Title: 3-Hydroxydodecanoic acid

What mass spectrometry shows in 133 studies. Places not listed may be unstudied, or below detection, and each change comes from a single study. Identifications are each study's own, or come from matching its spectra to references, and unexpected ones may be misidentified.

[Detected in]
  blood plasma (Homo sapiens)	17 studies
  blood serum (Mus musculus)	13 studies
  blood serum (Homo sapiens)	11 studies
  feces (Mus musculus)	10 studies
  feces (Homo sapiens)	9 studies
  liver (Mus musculus)	6 studies
  blood serum (Rattus norvegicus)	5 studies
  breast milk (Homo sapiens)	3 studies
  blood plasma (Mus musculus)	3 studies
  head (Drosophila melanogaster)	2 studies
  saliva (Homo sapiens)	2 studies
  cecal contents (Mus musculus)	2 studies
  colon contents (Mus musculus)	2 studies
  heart (Mus musculus)	2 studies
  quadriceps muscle (Mus musculus)	2 studies
  cultured cells (Salmonella enterica)	2 studies
  blood plasma (Sus scrofa)	2 studies
  cultured cells (Aeromonas veronii)	1 study
  liver (Bos grunniens)	1 study
  rumen fluid (Bos taurus)	1 study
  milk (Bos taurus)	1 study
  blood plasma (Canis lupus familiaris)	1 study
  blood serum (Capra hircus)	1 study
  whole body (Drosophila melanogaster)	1 study
  cultured cells (Escherichia coli)	1 study
  blood serum (Felis catus)	1 study
  feces (Felis catus)	1 study
  intestinal contents (Gallus gallus)	1 study
  cecal contents (Gallus gallus)	1 study
  HEK293 cells (Homo sapiens)	1 study
  colostrum (Homo sapiens)	1 study
  kidney (Homo sapiens)	1 study
  vitreous humor (Homo sapiens)	1 study
  bronchial epithelial lining fluid (Homo sapiens)	1 study
  nasal lavage fluid (Homo sapiens)	1 study
  sputum (Homo sapiens)	1 study
  PC-3M cells (Homo sapiens)	1 study
  skin (Homo sapiens)	1 study
  patient-derived xenograft tumor (Homo sapiens with Mus musculus)	1 study
  breast tumor (Homo sapiens)	1 study
  HepaRG cells (Homo sapiens)	1 study
  uterine fluid (Homo sapiens)	1 study
  MCF-7 cells (Homo sapiens)	1 study
  MDA-MB-231 cells (Homo sapiens)	1 study
  glioblastoma xenograft (Homo sapiens with Mus musculus)	1 study
  pancreas (Homo sapiens)	1 study
  Panc 10.05 cells (Homo sapiens)	1 study
  cultured cells (Klebsiella pneumoniae)	1 study
  feces (Manis javanica with Manis pentadactyla)	1 study
  enthesis interstitial fluid (Mus musculus)	1 study
  heart left ventricle (Mus musculus)	1 study
  feces (Mus musculus with Limosilactobacillus fermentum)	1 study
  colon (Mus musculus)	1 study
  lung (Mus musculus)	1 study
  gut contents (Mus musculus)	1 study
  epididymal white adipose tissue (Mus musculus)	1 study
  skeletal muscle (Mus musculus)	1 study
  visceral white adipose tissue (Mus musculus)	1 study
  embryonic stem cells (Mus musculus)	1 study
  placenta (Mus musculus)	1 study
  fetal serum (Mus musculus)	1 study
  embryonic fibroblasts (Mus musculus)	1 study
  striatum (Mus musculus)	1 study
  brain (Mus musculus)	1 study
  colonic contents (Ovis aries)	1 study
  blood serum (Ovis aries)	1 study
  blood plasma (Rattus norvegicus)	1 study
  cecal content (Rattus norvegicus)	1 study
  intestinal contents (Siniperca chuatsi)	1 study
  cultured cells (Streptococcus pneumoniae)	1 study
  feces (Sus scrofa)	1 study
  endometrium (Sus scrofa)	1 study
  colon contents (Sus scrofa)	1 study
  heart (Sus scrofa)	1 study
  rhizosphere soil (microbial community with Salix matsudana)	1 study
  rhizosphere soil (microbial community with Zea mays)	1 study
  plastisphere (microbial community)	1 study
  supragingival dental plaque (microbial community with Homo sapiens)	1 study

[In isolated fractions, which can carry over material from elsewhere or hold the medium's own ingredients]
  HepaRG cells, culture medium (Homo sapiens)	1 study
  hepatocytes, culture medium (Homo sapiens)	1 study
  hepatocytes, culture medium (Rattus norvegicus)	1 study
  cultured cells, extracellular vesicles (Shewanella oneidensis)	1 study

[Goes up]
  blood plasma of male Sprague-Dawley rats | high-fat high-fructose diet vs basal diet (10 weeks) | 1.6x (n=6)
  blood serum of male C57BL/6 mice | high-fat diet (NAFLD) vs standard chow, 12 weeks | 1.6x (n=9)
  blood serum of adult male C57BL/6J mice | high-fat diet vs standard diet, wild type | 4.5x (n=4)
  blood serum of adult male C57BL/6J mice | high-fat diet vs standard diet, NQO1 transgenic | 2.9x (n=5)
  blood serum of 87-week-old female C57BL/6J mice | calorie restriction (fasted overnight) vs ad libitum feeding (not fasted) | 2.7x (n=8)
  blood serum of 87-week-old female C57BL/6J mice | 4 h time-restricted feeding (fasted overnight) vs ad libitum feeding (not fasted) | 1.6x (n=7)
  Streptococcus pneumoniae D39 cells grown in chemically defined medium | spxB mutant vs wild type | 2.2x (n=6)
  Streptococcus pneumoniae D39 cells grown in chemically defined medium | spxB lctO double mutant vs wild type | 1.9x (n=6)
  epididymal white adipose tissue of adult male C57BL/6J mice | high-fat diet vs standard diet, wild type | 2.7x (n=5)
  epididymal white adipose tissue of adult male C57BL/6J mice | high-fat diet vs standard diet, NQO1 transgenic | 2.5x (n=5)
  liver of adult male C57BL/6J mice | high-fat diet vs standard diet, wild type | 5.9x (n=5)
  liver of adult male C57BL/6J mice | high-fat diet vs standard diet, NQO1 transgenic | 12x (n=5)
  xenografts in Swiss nude mice of an IACS-010759-responsive patient-derived ER+ breast cancer bone metastasis model | IACS-010759 vs untreated, IACS-responsive PDX | 3.6x (n=5)
  skeletal muscle of adult male C57BL/6J mice | high-fat diet vs standard diet, wild type | 2.8x (n=5)
  skeletal muscle of adult male C57BL/6J mice | high-fat diet vs standard diet, NQO1 transgenic | 2.6x (n=5)
  skin biopsies from the lower leg of older human adults | acute wound edge day 7 vs unwounded skin | 5.2x (n=13)
  skin biopsies from the lower leg of older human adults | acute wound edge day 7 vs day 1 | 3.4x (n=13)
  visceral white adipose tissue of adult male C57BL/6J mice | high-fat diet vs standard diet, NQO1 transgenic | 4x (n=5)

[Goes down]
  blood serum of 7-week-old female C57BL/6 mice | Charles River (hyperparasitemia-susceptible) vs Jackson (resistant) vendor mice | 2.3x (n=6)
  blood serum of 87-week-old female C57BL/6J mice | calorie restriction in two meals vs in one meal, both fasted overnight | 2.1x (n=8)
  Streptococcus pneumoniae D39 cells grown in chemically defined medium | zinc stress vs untreated | 1.6x (n=6)
  immortalized mouse embryonic fibroblasts (Pkm2 floxed, Cre-ER) | Pkm2 knockout (4-hydroxytamoxifen-induced Cre-ER) vs wild type | 1.6x (n=4)
  left ventricular myocardium of male C57BL/6J mice | myocardial ischemia-reperfusion (infarct border zone) vs sham | 2x (n=8)
  liver of C57BL/6 mice | postnatal day 56 vs postnatal day 21, vehicle-treated | 2.3x (n=6)